== Polar metabolites of Klebsiella pneumoniae urinary isolate AJ218 in RPMI 1640 (GC-MS) ==

Cells of the clinical Klebsiella pneumoniae isolate AJ218, a capsular type K54 strain from urine, were grown overnight in LB broth, pelleted and transferred to RPMI 1640 medium. They were then chilled in cold PBS to stop metabolism, washed and extracted in methanol-water. The extracts were derivatized and measured by targeted GC-MS/MS against authentic standards.

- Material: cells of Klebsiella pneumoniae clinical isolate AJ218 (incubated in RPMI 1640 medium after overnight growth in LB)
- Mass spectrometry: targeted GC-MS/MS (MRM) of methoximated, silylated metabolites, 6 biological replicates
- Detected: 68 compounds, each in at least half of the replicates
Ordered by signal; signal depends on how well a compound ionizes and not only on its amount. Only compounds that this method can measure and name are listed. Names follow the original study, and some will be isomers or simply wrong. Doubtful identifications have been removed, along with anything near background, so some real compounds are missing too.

- Phosphate
- Glycerol
- Putrescine
- Glycine
- Valine
- Leucine
- Succinic acid
- Isoleucine
- Glutamic acid
- Aspartic acid
- Nicotinamide
- Glyceric acid
- Uracil
- GABA
- Tyrosine
- Cadaverine
- 5-Aminopentanoic acid
- Phenylalanine
- 3-Phosphoglyceric acid
- Ethanolamine
- Serine
- Adenine
- Glycerol 3-phosphate
- Fumaric acid
- N-Acetylputrescine
- Proline
- Threonine
- Glucose 6-phosphate
- Uridine
- Alanine
- Inosine
- Guanosine
- Dihydroxyacetone phosphate
- Stearic acid
- Palmitic acid
- Guanine
- Malic acid
- beta-Alanine
- Cysteine
- Pantothenic acid
- Ornithine
- Citric acid
- Homocysteine
- Nicotinic acid
- Glucose
- 2-Phosphoglyceric acid
- Lysine
- Myristic acid
- 2-Hydroxyglutaric acid
- Arginine
- Lactic acid
- Methionine
- Ribose 5-phosphate
- Glucosamine
- Thymine
- Asparagine
- Ribose
- Pyruvic acid
- Fructose
- Phosphoenolpyruvic acid
- Gluconic acid
- Lauric acid
- Palmitoleic acid
- 5'-Methylthioadenosine
- Homoserine
- Ketoleucine
- cis-Aconitic acid
- Gly-Gly

Inorganic phosphate and glycerol give the strongest signals. The polyamine putrescine also ranks high and cadaverine is well represented, as expected for an enterobacterium that makes them by decarboxylating ornithine and lysine. Branched-chain amino acids, glycine, glutamate and succinate make up much of the rest of the top of the list.